Title: FA 22:4

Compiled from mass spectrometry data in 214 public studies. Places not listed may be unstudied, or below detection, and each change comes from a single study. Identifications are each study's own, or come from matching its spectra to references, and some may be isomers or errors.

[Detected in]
- blood plasma (Homo sapiens); 21 studies
- blood serum (Homo sapiens); 18 studies
- feces (Mus musculus); 17 studies
- blood serum (Mus musculus); 17 studies
- liver (Mus musculus); 14 studies
- heart (Mus musculus); 10 studies
- feces (Homo sapiens); 6 studies
- blood plasma (Mus musculus); 5 studies
- gastrocnemius muscle (Mus musculus); 4 studies
- brain (Mus musculus); 4 studies
- blood serum (Rattus norvegicus); 4 studies
- breast milk (Homo sapiens); 3 studies
- cecal contents (Gallus gallus); 2 studies
- HCT116 cells (Homo sapiens); 2 studies
- MDA-MB-231 cells (Homo sapiens); 2 studies
- striatum (Mus musculus); 2 studies
- colon (Mus musculus); 2 studies
- cecal contents (Mus musculus); 2 studies
- kidney (Mus musculus); 2 studies
- cerebral cortex (Mus musculus); 2 studies
- blood plasma (Rattus norvegicus); 2 studies
- cecal content (Rattus norvegicus); 2 studies
- blood serum (Sus scrofa); 2 studies
- bloodstream form (Trypanosoma brucei); 2 studies
- liver (Aquarana catesbeiana); 1 study
- blood serum (Canis lupus familiaris); 1 study
- antler tip mesenchyme (Cervus nippon); 1 study
- hindgut (Cyprinus carpio); 1 study
- hindgut (Cyprinus carpio with Aeromonas hydrophila); 1 study
- kidney marrow (Danio rerio); 1 study
- brain (Eleutheronema tetradactylum); 1 study
- intestine (Eleutheronema tetradactylum); 1 study
- hepatopancreas (Eriocheir sinensis); 1 study
- feces (Felis catus); 1 study
- blood plasma (Gallus gallus); 1 study
- blood plasma (Gallus gallus with Mycoplasma synoviae); 1 study
- seminal plasma (Gallus gallus); 1 study
- blood (Homo sapiens); 1 study
- CEM-T4 cells (Homo sapiens); 1 study
- Jurkat cells (Homo sapiens); 1 study
- MOLT-4 cells (Homo sapiens); 1 study
- ED cells (Homo sapiens); 1 study
- MT-4 cells (Homo sapiens); 1 study
- TL-Om1 cells (Homo sapiens); 1 study
- myometrium (Homo sapiens); 1 study
- colorectal tumor (Homo sapiens); 1 study
- nasal lavage fluid (Homo sapiens); 1 study
- iPSC-derived neural cells (Homo sapiens); 1 study
- HEK293T cells (Homo sapiens); 1 study
- Huh7 cells (Homo sapiens); 1 study
- skeletal muscle (Homo sapiens); 1 study
- heart left ventricle (Homo sapiens); 1 study
- colostrum (Homo sapiens); 1 study
- HK-2 cells (Homo sapiens); 1 study
- AGS cells (Homo sapiens); 1 study
- NCI-H460 cells (Homo sapiens); 1 study
- HEC-1-B cells (Homo sapiens); 1 study
- left atrial appendage (Homo sapiens); 1 study
- skin fibroblasts (Homo sapiens); 1 study
- N/TERT-1 cells (Homo sapiens); 1 study
- 786-O xenograft tumor (Homo sapiens with Mus musculus); 1 study
- corneal epithelial cells (Homo sapiens); 1 study
- corneal epithelial cells (Homo sapiens with Panax notoginseng); 1 study
- H1975 cells (Homo sapiens); 1 study
- bronchial epithelial lining fluid (Homo sapiens); 1 study
- sputum (Homo sapiens); 1 study
- Ramos cells (Homo sapiens); 1 study
- PC-3M cells (Homo sapiens); 1 study
- lung (Homo sapiens); 1 study
- patient-derived xenograft tumor (Homo sapiens with Mus musculus); 1 study
- breast tumor (Homo sapiens); 1 study
- meconium (Homo sapiens); 1 study
- MCF-7 cells (Homo sapiens); 1 study
- esophageal squamous cell carcinoma cells (Homo sapiens); 1 study
- glioblastoma xenograft (Homo sapiens with Mus musculus); 1 study
- brain organoids (Homo sapiens); 1 study
- nasal mucus (Homo sapiens); 1 study
- corpus callosum (Homo sapiens); 1 study
- PANC-1 cells (Homo sapiens); 1 study
- SW1990 cells (Homo sapiens); 1 study
- pancreas (Homo sapiens); 1 study
- colon (Macaca fascicularis); 1 study
- bone marrow-derived dendritic cells (Mus musculus); 1 study
- cecal contents (Mus musculus with Clostridioides difficile); 1 study
- feces (Mus musculus with Chlamydia muridarum); 1 study
- heart left ventricle (Mus musculus); 1 study
- bone marrow-derived osteoclasts (Mus musculus); 1 study
- hepatocellular carcinoma (Mus musculus); 1 study
- BV-2 cells (Mus musculus); 1 study
- tumor-associated macrophages (Mus musculus); 1 study
- skin wound (Mus musculus); 1 study
- intestinal contents (Mus musculus); 1 study
- skin (Mus musculus); 1 study
- inguinal white adipose tissue (Mus musculus); 1 study
- tear fluid (Mus musculus); 1 study
- MSIE cells (Mus musculus); 1 study
- intestine (Mus musculus); 1 study
- lung (Mus musculus); 1 study
- inner ear (Mus musculus); 1 study
- epididymal white adipose tissue (Mus musculus); 1 study
- skeletal muscle (Mus musculus); 1 study
- visceral white adipose tissue (Mus musculus); 1 study
- prostate (Mus musculus); 1 study
- placenta (Mus musculus); 1 study
- fetal serum (Mus musculus); 1 study
- brown adipose tissue (Mus musculus); 1 study
- embryonic fibroblasts (Mus musculus); 1 study
- retina (Mus musculus); 1 study
- quadriceps muscle (Mus musculus); 1 study
- longissimus dorsi muscle (Oryctolagus cuniculus); 1 study
- longissimus dorsi muscle (Ovis aries); 1 study
- liver (Rattus norvegicus); 1 study
- colon (Rattus norvegicus); 1 study
- feces (Rattus norvegicus); 1 study
- kidney (Rattus norvegicus); 1 study
- trigeminal nucleus caudalis (Rattus norvegicus); 1 study
- gill (Scapharca subcrenata); 1 study
- liver (Silurus meridionalis); 1 study
- oocytes (Sus scrofa); 1 study
- backfat (Sus scrofa); 1 study
- heart (Sus scrofa); 1 study
- liver (Sus scrofa); 1 study

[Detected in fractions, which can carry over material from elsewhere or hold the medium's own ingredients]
- Huh7 cells, Golgi apparatus (Homo sapiens); 1 study
- glioblastoma stem cells, culture medium (Homo sapiens); 1 study
- glioblastoma stem cells, culture medium (Homo sapiens with Rattus norvegicus); 1 study
- proximal colon, mucus (Mus musculus); 1 study
- mid colon, mucus (Mus musculus); 1 study
- distal colon, mucus (Mus musculus); 1 study
- brain organoids, culture medium (Rattus norvegicus); 1 study

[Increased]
- transplant recipients at acute GvHD onset vs healthy sibling donors, in EDTA blood plasma of adults: 2.1-fold (n=12)
- control purified diet vs chow, at baseline (0 h), in blood serum of mice: 3-fold (n=5)
- intratracheal LPS (8 h) vs saline, in serum of male C57BL/6 mice: 3.8-fold (n=5)
- cefaclor exposure vs no antibiotic, in feces of male C57BL/6J mice: 1.6-fold (n=10)
- two-hit HFpEF (high-fat diet + L-NAME) vs control, in heart tissue of mice: 2.1-fold (n=3)
- myocardial ischemia-reperfusion (infarct border zone) vs sham, in left ventricular myocardium of male C57BL/6J mice: 1.6-fold (n=8)
- early-stage lung adenocarcinoma tumour vs paired normal adjacent tissue, in resected lung tissue from patients with early-stage lung adenocarcinoma: 1.7-fold (n=65)
- 2 mM butyrate (2 days) vs untreated, in immortalized mouse small intestinal epithelial (MSIE) cells: 2.9-fold (n=4)
- Hi-MYC vs wild type, both on control diet, in dorsolateral prostate lobes of 24-week-old FVB mice: 6.8-fold (n=6)
- Hi-MYC vs wild type, both on high-fat diet, in dorsolateral prostate lobes of 24-week-old FVB mice: 8.6-fold (n=6)

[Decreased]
- ketogenic diet vs control purified diet, at baseline (0 h), in blood serum of mice: 1.9-fold (n=5)
- podophyllotoxin (20 mg/kg/day) vs control, in serum of Sprague-Dawley rats: 1.5-fold (n=7)
- Darapladib vs no inhibitor, both during 5 days of RANKL-induced osteoclast differentiation, in osteoclasts differentiated with RANKL from mouse bone marrow-derived macrophages: 1.7-fold (n=5)
- A769662 (8 h) vs DMSO, in SV40 large T-immortalized mouse embryonic fibroblasts: 1.9-fold (n=3)
- A769662 plus erastin vs erastin alone (8 h), in SV40 large T-immortalized mouse embryonic fibroblasts: 2.3-fold (n=3)
- TOFA (8 h) vs DMSO, in SV40 large T-immortalized mouse embryonic fibroblasts: 1.6-fold (n=3)
- live vs heat-inactivated oral C. muridarum, day 7, in feces of female C57BL/6J mice: 3.1-fold (n=6)
- antibiotic treatment vs none, both PRV-infected (2 dpi), in feces of mice: 7-fold (n=4)
- four weeks of swimming exercise vs sedentary, in heart tissue of C57BL/6J mice: 1.6-fold (n=5)
- ERRα knockout vs wild type, in hearts of 15-week-old male FVB mice: 1.5-fold (n=8)
- high-fat diet vs control diet, in liver of male ICR mice: 2.9-fold (n=6)
- PDAC tumor vs non-tumor pancreatic tissue, in pancreatic tissue from patients with pancreatic ductal adenocarcinoma: 3.8-fold (n=33)